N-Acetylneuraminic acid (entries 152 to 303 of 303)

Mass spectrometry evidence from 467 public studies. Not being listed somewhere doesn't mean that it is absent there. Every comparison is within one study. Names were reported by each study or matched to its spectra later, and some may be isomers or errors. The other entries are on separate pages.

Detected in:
  MIA PaCa-2 cells (Homo sapiens) — 1 study
  uterine fluid (Homo sapiens) — 1 study
  semen (Homo sapiens) — 1 study
  MDA-MB-231 cells (Homo sapiens) — 1 study
  NCI-H295R cells (Homo sapiens) — 1 study
  activated T cells (Homo sapiens) — 1 study
  milk (Homo sapiens) — 1 study
  glioblastoma xenograft (Homo sapiens with Mus musculus) — 1 study
  H9 embryonic stem cells (Homo sapiens) — 1 study
  regulatory T cells (Homo sapiens) — 1 study
  colorectum (Homo sapiens) — 1 study
  THP-1 cells (Homo sapiens) — 1 study
  pancreas (Homo sapiens) — 1 study
  Panc 10.05 cells (Homo sapiens) — 1 study
  ISE6 cells (Ixodes scapularis) — 1 study
  ISE6 cells (Ixodes scapularis with Anaplasma phagocytophilum) — 1 study
  ISE6 cells (Ixodes scapularis with Borrelia burgdorferi) — 1 study
  ISE6 cells (Ixodes scapularis with Rickettsia buchneri) — 1 study
  fermented milk (Lactococcus lactis with Bos taurus) — 1 study
  whey (Lactococcus lactis with Bos taurus) — 1 study
  colon (Macaca fascicularis) — 1 study
  feces (Manis javanica with Manis pentadactyla) — 1 study
  glioblastoma (Mus musculus) — 1 study
  cecal contents (Mus musculus with Clostridioides difficile) — 1 study
  chondrocytes (Mus musculus) — 1 study
  duodenal contents (Mus musculus) — 1 study
  jejunal contents (Mus musculus) — 1 study
  ileal contents (Mus musculus) — 1 study
  feces (Mus musculus with Romboutsia ilealis) — 1 study
  enthesis interstitial fluid (Mus musculus) — 1 study
  lung (Mus musculus with Aspergillus fumigatus) — 1 study
  oral squamous cell carcinoma (Mus musculus) — 1 study
  femur (Mus musculus) — 1 study
  heart left ventricle (Mus musculus) — 1 study
  hepatocellular carcinoma (Mus musculus) — 1 study
  feces (Mus musculus with Rhizopus microsporus) — 1 study
  RAW264.7 cells (Mus musculus) — 1 study
  medial prefrontal cortex (Mus musculus) — 1 study
  BV-2 cells (Mus musculus) — 1 study
  frontal lobe (Mus musculus) — 1 study
  feces (Mus musculus with Limosilactobacillus fermentum) — 1 study
  4T1 tumor (Mus musculus) — 1 study
  MSIE cells (Mus musculus) — 1 study
  feces (Mus musculus with Saccharomyces boulardii) — 1 study
  intestine (Mus musculus) — 1 study
  liver tumor (Mus musculus) — 1 study
  colorectal tumor (Mus musculus) — 1 study
  colonic contents (Mus musculus) — 1 study
  J2 macrophages (Mus musculus) — 1 study
  J2 macrophages (Mus musculus with Cowpox virus) — 1 study
  gut contents (Mus musculus) — 1 study
  intestinal contents (Mus musculus with Escherichia coli) — 1 study
  kidney (Mus musculus) — 1 study
  NIH-3T3 cells (Mus musculus) — 1 study
  epididymal white adipose tissue (Mus musculus) — 1 study
  skeletal muscle (Mus musculus) — 1 study
  visceral white adipose tissue (Mus musculus) — 1 study
  embryonic stem cells (Mus musculus) — 1 study
  prostate (Mus musculus) — 1 study
  placenta (Mus musculus) — 1 study
  fetal serum (Mus musculus) — 1 study
  entorhinal cortex (Mus musculus) — 1 study
  primary visual cortex (Mus musculus) — 1 study
  hematopoietic stem cells (Mus musculus) — 1 study
  striatum (Mus musculus) — 1 study
  bone marrow stromal cells (Mus musculus) — 1 study
  bone marrow monocytes (Mus musculus) — 1 study
  blood serum (Oreochromis niloticus) — 1 study
  blood plasma (Oryctolagus cuniculus) — 1 study
  longissimus dorsi muscle (Oryctolagus cuniculus) — 1 study
  abdominal aorta (Oryctolagus cuniculus) — 1 study
  colonic contents (Ovis aries) — 1 study
  feces (Ovis aries) — 1 study
  blood serum (Ovis aries) — 1 study
  feces (Panthera tigris altaica) — 1 study
  brain (Rattus norvegicus) — 1 study
  colon (Rattus norvegicus) — 1 study
  kidney (Rattus norvegicus) — 1 study
  myocardium (Rattus norvegicus) — 1 study
  trigeminal nucleus caudalis (Rattus norvegicus) — 1 study
  urine (Rattus norvegicus) — 1 study
  left ventricle (Rattus norvegicus) — 1 study
  INS-1 cells (Rattus norvegicus) — 1 study
  hippocampus (Rattus norvegicus) — 1 study
  CTX TNA2 cells (Rattus norvegicus) — 1 study
  intestine (Seriola dumerili) — 1 study
  liver (Silurus meridionalis) — 1 study
  intestinal contents (Siniperca chuatsi) — 1 study
  blood plasma (Sus scrofa) — 1 study
  feces (Sus scrofa) — 1 study
  Sertoli cells (Sus scrofa) — 1 study
  cervix (Sus scrofa) — 1 study
  endometrium (Sus scrofa) — 1 study
  jejunum (Sus scrofa) — 1 study
  placenta (Sus scrofa) — 1 study
  heart (Sus scrofa) — 1 study
  ileum (Sus scrofa) — 1 study
  jejunal contents (Sus scrofa) — 1 study
  IPEC-J2 cells (Sus scrofa) — 1 study
  IPEC-J2 cells (Sus scrofa with Porcine epidemic diarrhea virus) — 1 study
  IPEC-J2 cells (Sus scrofa with Rotavirus A) — 1 study
  IPEC-J2 cells (Sus scrofa with Rotavirus A with Porcine epidemic diarrhea virus) — 1 study
  feces (Taeniopygia guttata) — 1 study
  feces (Trachemys scripta elegans) — 1 study
  kefir (microbial community with Bos taurus) — 1 study
  supragingival dental plaque (microbial community with Homo sapiens) — 1 study

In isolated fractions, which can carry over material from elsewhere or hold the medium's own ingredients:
  duodenum, mucus (Camelus bactrianus) — 1 study
  jejunum, mucus (Camelus bactrianus) — 1 study
  ileum, mucus (Camelus bactrianus) — 1 study
  gastric cancer organoids, culture medium (Homo sapiens) — 1 study
  proximal colon, mucus (Mus musculus) — 1 study
  mid colon, mucus (Mus musculus) — 1 study
  distal colon, mucus (Mus musculus) — 1 study
  bone marrow-derived macrophages, culture medium (Mus musculus) — 1 study
  MSIE cells, culture medium (Mus musculus) — 1 study

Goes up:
  transplant recipients at acute GVHD onset vs healthy sibling donors, in human EDTA blood plasma from adults in HLA-identical sibling stem cell transplant pairs: 1.6-fold (n=26)
  podophyllotoxin (20 mg/kg/day) vs control, in serum of Sprague-Dawley rats: 2.5-fold (n=7)
  1 day after liver nsPEF ablation vs pre-treatment, in blood serum of male Yorkshire pigs: 1.8-fold (n=9)
  LPS (6 h) vs unstimulated, in bone marrow-derived macrophages from male C57BL/6 mice, differentiated with L929-conditioned medium: 1.8-fold (n=4)
  fisetin vs untreated, both with DSS-induced colitis, in colon of C57BL/6 mice: 2.7-fold (n=6)
  right-sided mucinous adenocarcinoma vs normal right colon, in right colon tissue from colorectal cancer patients: 1.8-fold (n=10)
  antibiotic cocktail vs none, both with DHA, in colonic contents of mice: 1.7-fold (n=6)
  vancomycin vs none, both with DHA, in colonic contents of mice: 1.6-fold (n=6)
  Pkm2 knockout (4-hydroxytamoxifen-induced Cre-ER) vs wild type, in immortalized mouse embryonic fibroblasts (Pkm2 floxed, Cre-ER): 1.6-fold (n=4)
  inflammatory bowel disease vs healthy controls, in human feces: 4.6-fold (n=43)
  aneurysmal subarachnoid hemorrhage vs unruptured intracranial aneurysm, in feces of human patients with intracranial aneurysms: 2.4-fold (n=15)
  CHML knockout vs parental, in human Huh7 hepatocellular carcinoma cells: 1.6-fold (n=6)
  ccRCC tumour vs adjacent normal kidney, in surgically resected human kidney tissue from clear cell renal cell carcinoma patients: 2.4-fold (n=11)
  Ace2 knockout vs wild type, in liver of C57BL/6J mice: 1.7-fold (n=5)
  tetracycline vs saline, in liver of male ICR mice: 2.1-fold (n=7)
  early-stage lung adenocarcinoma tumour vs paired normal adjacent tissue, in resected lung tissue from patients with early-stage lung adenocarcinoma: 2.2-fold (n=65)
  4 months old vs 2 months old, in ovaries of female Jining Gray goats: 1.8-fold (n=5)
  embryonic day 21 vs embryonic day 15, in skin of female Yulin black duck embryos: 1.9-fold (n=6)
  acute wound edge day 7 vs unwounded skin, in skin biopsies from the lower leg of older human adults: 1.5-fold (n=13)
  chronic venous ulcer edge vs unwounded skin, in skin biopsies from the lower leg of older human adults: 1.5-fold (n=9)
  chronic kidney disease vs healthy, in human urine: 2.8-fold (n=9)
  cigarette smoke exposure vs none, 9 weeks, in urine of Sprague-Dawley rats: 1.6-fold (n=10)

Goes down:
  30 days after discharge vs acute COVID-19, in blood plasma of patients with non-severe COVID-19: 2.1-fold (n=40)
  LPS (4 h) then ATP (30 min) vs unstimulated, wild type, in culture supernatant of mouse bone marrow-derived macrophages: 1.5-fold (n=8)
  blue-light exposure vs control, in human corneal epithelial cells: 2-fold (n=6)
  definitive endoderm vs pluripotent stem cells, wild type, in definitive endoderm cells differentiated from human pluripotent stem cells vs human pluripotent stem cells: 1.7-fold (n=8)
  surgically induced reflux esophagitis vs sham surgery, both given saline, in lower esophagus of male Wistar rats: 2.5-fold (n=6)
  non-absorbable antibiotics vs saline, both after total lung irradiation, in feces of mice: 1.7-fold (n=6)
  12 months vs 6 months, vaginally delivered non-allergic infants, in feces of human infants at risk of allergy: 2.7-fold (n=39)
  doxorubicin (5 mg/kg weekly, 5 weeks) vs saline, in feces of male C57BL/6 mice: 1.6-fold (n=8)
  antibiotic treatment vs none, both PRV-infected (2 dpi), in feces of mice: 18-fold (n=4)
  30% alcohol (8 weeks) vs no alcohol, in ileal contents of male C57BL/6 mice: 2.9-fold (n=6)
  cowpox virus infection (MOI 0.5, 24 h) vs uninfected, in immortalized mouse J2 macrophages: 2.1-fold (n=6)
  early supplementary milk replacer vs sow's milk only, in jejunal contents of 21-day-old Bamei suckling piglets: 1.8-fold (n=17)
  antibody staining plus FACS sorting vs direct pelleting, in thioglycollate-elicited peritoneal macrophages from C57BL/6 mice: 2.6-fold (n=5)

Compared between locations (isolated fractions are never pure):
  colonic vs duodenal contents, control mice, in Mus musculus: 3.7-fold higher (n=6)
  induced renal tubular epithelial cells vs the embryonic fibroblasts they were reprogrammed from, both untreated, in Mus musculus: quantified only in MEF untreated (n=3)